## Metabolites in whole blood of young adult humans (positive-mode HILIC LC-MS)

Whole venous blood from healthy young adults, around 29 years old, was collected with heparin and quenched at once in cold methanol, capturing both plasma and cellular metabolites. Extracts were analysed by hydrophilic interaction LC coupled to an Orbitrap mass spectrometer in positive ion mode.

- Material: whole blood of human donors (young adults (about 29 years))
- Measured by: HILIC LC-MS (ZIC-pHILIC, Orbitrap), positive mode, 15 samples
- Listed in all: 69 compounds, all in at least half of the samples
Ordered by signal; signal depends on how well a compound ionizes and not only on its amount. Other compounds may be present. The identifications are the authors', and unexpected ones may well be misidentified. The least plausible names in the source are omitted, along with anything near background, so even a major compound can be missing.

Glutathione disulfide; ATP; Ergothioneine; CAR 2:0; Carnitine; Phenylalanine; Arginine; Stachydrine; ADP; CAR 3:0; Creatine; Tryptophan; Caffeine; Hypaphorine; Tyrosine.
Trimethyllysine; NAD+; Citrulline; CAR 10:0; Glycerophosphocholine; AMP; Histidine; Glucosamine; CAR 4:0; 1-Methylhistidine; GTP; N-Acetylglucosamine; CAR 5:0; CAR 8:0; Nicotinamide: found in 14 of 15.
S-Methylergothioneine; CDP-choline; Ophthalmic acid; CAR 12:0; Betaine; Pantothenic acid; 3-Carboxypropyl trimethylammonium; NADP+; Methyllysine; CAR 6:0; Hippuric acid; 1-Methyladenosine; GDP-glucose; Kynurenine; Dimethyllysine.
Cytidine; Adenine; Phosphocreatine; IMP; Dimethylguanosine; S-Adenosylhomocysteine; CAR 14:0; N-Acetylcarnosine; UDP; S-Adenosylmethionine; N-Acetylglutamic acid; N-Acetylornithine; Hercynine; CDP-ethanolamine; 1-Methylguanosine.
Adenosine; N-Acetylarginine; Carnosine; N2-Acetyllysine; N-Acetylleucine; N6-Acetyllysine; CTP; Argininosuccinic acid; 4-Guanidinobutanoic acid.

Red-cell compounds such as glutathione disulfide, ATP and ergothioneine rank near the top, along with acetylcarnitine and free carnitine. Caffeine, stachydrine and hypaphorine come from the diet and will vary with what donors ate and drank. Some of the glutathione disulfide may form by oxidation of reduced glutathione during handling.